## Metabolites detected in late-maturity seeds of soybean cultivar Suinong14 at 100 days (negative-mode LC-MS)

Seeds of soybean (Glycine max) cultivar Suinong14 were collected at the late maturity stage, 100 days after sowing, as the seed approaches desiccation. Suinong14 is the recurrent parent of a wild-soybean chromosome segment substitution population used to study seed protein and oil. Extracts were profiled by untargeted reverse-phase LC-MS in negative mode.

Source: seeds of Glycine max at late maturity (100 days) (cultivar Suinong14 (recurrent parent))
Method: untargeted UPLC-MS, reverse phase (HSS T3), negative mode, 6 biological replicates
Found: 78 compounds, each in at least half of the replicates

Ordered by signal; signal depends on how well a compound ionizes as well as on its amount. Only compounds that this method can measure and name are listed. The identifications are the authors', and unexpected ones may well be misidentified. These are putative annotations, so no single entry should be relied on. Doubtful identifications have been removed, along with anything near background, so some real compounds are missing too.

Citric acid
Malic acid
Isocitric acid
9,10,13-TriHOME
Aconitic acid
9-HODE
Soyasaponin II
Azelaic acid
LPG 16:0
Uridine
LPA 18:2
Succinic acid
Gluconic acid
LPI 18:2
Guanosine
LPE 16:0
3-Methyl-2-oxovaleric acid
Soyasaponin A1
Soyasaponin A3
4-Hydroxycinnamic acid
Pantothenic acid
Glutamine
6''-O-Acetyldaidzin
LPC 16:0
Soyacerebroside I
Glyceric acid
Soyasaponin beta-A
Abscisic acid
LPI 18:1
Aspartic acid
2-Isopropylmalic acid
12-OPDA
Citramalic acid
LPE 18:2
Asn-Ile
Asn-Leu
Glutamic acid
Serine
Tryptophan
Nicotinic acid
N-Acetylglutamic acid
Glu-Val
Methionine
Lys-Ile
Glu-Ile
N2-Acetylornithine
Gly-Ile
GMP
Asn-Phe
Gln-Leu
UMP
6''-O-Acetylglycitin
Methionine sulfoxide
Asn-Tyr
2-Oxoglutaric acid
Leu-Gln
Gly-Phe
Gly-Tyr
Gln-Ile
Ala-Asn
Gln-Pro
LPE 18:0
Ferulic acid
Leu-Val
His-Leu
Glycerol 3-phosphate
Gly-Trp
Ile-Trp
Glu-His
Asp-Leu
2,7,4'-Trihydroxyisoflavanone
Glycinol
Ala-Leu
Ala-Ala
Gly-Lys
Lys-Phe
Pyridoxine
Gln-Ala

Citric, malic and isocitric acids dominate the top of the list. Soyasaponins, including soyasaponin II and soyasaponin beta-A, are detected, as are the acetylated isoflavone glucosides 6''-O-acetyldaidzin and 6''-O-acetylglycitin.